## Change in intercropped white peony (Paeonia lactiflora) root metabolites over 60 days of autumn, negative-ion LC-MS

White peony roots, used medicinally, accumulate paeoniflorin-type monoterpene glycosides and gallotannins. Peony plants intercropped with tea in a Jiangxi field were sampled in September 2025 and again 60 days later, into late autumn. Root extracts were compared by untargeted reversed-phase LC-MS in negative ion mode.

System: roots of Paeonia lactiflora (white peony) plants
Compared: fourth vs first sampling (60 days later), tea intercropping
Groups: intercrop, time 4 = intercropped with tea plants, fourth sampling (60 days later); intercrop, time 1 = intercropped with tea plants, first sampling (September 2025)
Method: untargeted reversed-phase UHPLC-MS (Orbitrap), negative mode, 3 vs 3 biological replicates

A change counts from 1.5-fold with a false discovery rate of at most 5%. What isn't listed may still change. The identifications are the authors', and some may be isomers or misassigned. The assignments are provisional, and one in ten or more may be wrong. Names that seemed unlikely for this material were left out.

Of 32 compounds compared, 4 were higher and 11 lower in “intercrop, time 4” than in “intercrop, time 1”.

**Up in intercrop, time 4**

| molecule | fold change | replicates agreeing |
| --- | --- | --- |
| Oxypaeoniflorin | 4.1× | 3/3 |
| Galloyloxypaeoniflorin | 2.5× | 3/3 |
| 1,2,3,6-Tetragalloylglucose | 2.2× | 3/3 |
| Procyanidin B1 | 2.2× | 3/3 |

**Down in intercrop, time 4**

| metabolite | fold change | replicates agreeing |
| --- | --- | --- |
| Ornithine | 52× | 3/3 |
| Lactic acid | 3.7× | 3/3 |
| UDP-N-acetylglucosamine | 3.7× | 3/3 |
| Serine | 3.5× | 3/3 |
| Pantothenic acid | 3.2× | 3/3 |
| 2-Oxoglutaric acid | 3.1× | 3/3 |
| Ellagic acid | 2.9× | 3/3 |
| Phosphate | 2.3× | 3/3 |
| LPI 18:2 | 2.1× | 3/3 |
| Galloyl-HHDP-glucose | 1.7× | 3/3 |
| Benzoylpaeoniflorin | 1.6× | 3/3 |

Oxypaeoniflorin and galloyloxypaeoniflorin rise, as do tetragalloylglucose and procyanidin B1, while ornithine drops sharply and serine, lactic acid, 2-oxoglutaric acid, phosphate and UDP-N-acetylglucosamine also fall. Monocropped roots show a similar shift over the same weeks, so it reflects the season more than the cropping system.